Title: Metabolites in colonic contents of healthy male C57BL/6J mice (positive-ion LC-MS)

Colonic contents from healthy, non-diabetic male C57BL/6J mice, the normal control group of a diet intervention study, were freeze-dried, extracted with methanol and water, and analysed by untargeted reverse-phase UHPLC-MS/MS in positive ion mode. Metabolite names are putative matches to public spectral databases.

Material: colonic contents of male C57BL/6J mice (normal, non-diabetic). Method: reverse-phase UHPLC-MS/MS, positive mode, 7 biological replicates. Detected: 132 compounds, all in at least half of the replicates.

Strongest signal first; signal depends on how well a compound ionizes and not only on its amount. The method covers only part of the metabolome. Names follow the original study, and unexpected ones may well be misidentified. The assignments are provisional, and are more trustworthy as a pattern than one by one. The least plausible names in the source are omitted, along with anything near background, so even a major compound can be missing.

Isoleucine; LPC 16:0; LPE 16:0; LPE 18:0; Phenylalanine; Sphingosine; Tyrosine; Deoxycholic acid; 3-Oxocholic acid; Xanthine; Methionine; N-Acetylneuraminic acid; Glutamic acid; Nicotinic acid; Valine; 5-Aminopentanoic acid; Hypoxanthine; Citrulline; LPC 18:1; Tryptophan; LPE 18:1; Adenine; Ile-Pro; LPC O-16:0; Uracil; Arginine.
Deoxyinosine; Oleoyl ethanolamide; N-Acetylglucosamine; Docosahexaenoic acid; LPC 18:2; 12,13-DiHOME; Urobilin; Deoxyguanosine; Pantothenic acid; Vaccenic acid; Alanine; CAR 18:0; Threonine; Glu-Ile; Creatine; Phe-Pro; Glutamine; Cytidine; Taurocholic acid; myo-Inositol; Taurine; Riboflavin; CAR 16:0; Pro-Val; Phe-Glu; LPC 16:1.
Guanine; CAR 18:1; Imidazolepropionic acid; Urocanic acid; Histidine; Leu-Val; Val-Val; Ile-Glu; Ile-Asp; Thymine; Gly-Leu; Linoleic acid; gamma-Glu-Val; Ile-Ile; Thymidine; Tyr-Ile; Leu-Thr; Ile-Ala; Pro-Ala; Pro-Pro; Spermidine; Val-Pro; MG 18:2; Serine; Pro-Tyr; Equol.
Stearoyl ethanolamide; Carnitine; Thiamine; Gly-Pro; N1-Acetylspermidine; gamma-Glu-Tyr; Biliverdin; Thr-Leu: detected in 6 of 7; Val-Glu; FA 16:1; Uric acid; 7-Methylguanine; Ser-Tyr; Pro-His; Tyr-Glu; Phe-Thr; Asparagine; Dimethylglycine; CAR 18:2; Methionine sulfoxide; Leu-Ala: detected in 6 of 7; Pro-Arg: detected in 6 of 7; 2-Piperidone; Thr-Thr; Ile-Gln: detected in 5 of 7; Ser-Ile.
Uridine; Thr-Ser; Inosine; Pro-Asn: detected in 6 of 7; Glycine; N6,N6,N6-Trimethyllysine; Ala-Trp; His-Glu; Guanosine; Ser-Gln; Val-Lys; CAR 16:1; Pro-Gln: detected in 6 of 7; LPC 20:4; Gln-Thr: detected in 6 of 7; Ser-Phe; Tyr-Thr: detected in 5 of 7; Gln-Lys; Asp-Phe; Ile-His: detected in 6 of 7; Thr-Lys: detected in 5 of 7; Ethanolamine; Ser-Val: detected in 5 of 7; His-Gly; Ser-Trp: detected in 6 of 7; LPC 20:3.
Ser-Ser: detected in 6 of 7; LPE 20:4: detected in 6 of 7.

Free amino acids, led by isoleucine, phenylalanine and tyrosine, and lysophospholipids such as LPC 16:0 and LPE 16:0 and 18:0 dominate the top, alongside many small dipeptides that are typical products of protein digestion in the gut. Urobilin, a bacterial breakdown product of bilirubin, is present, as are bile acids such as deoxycholic acid.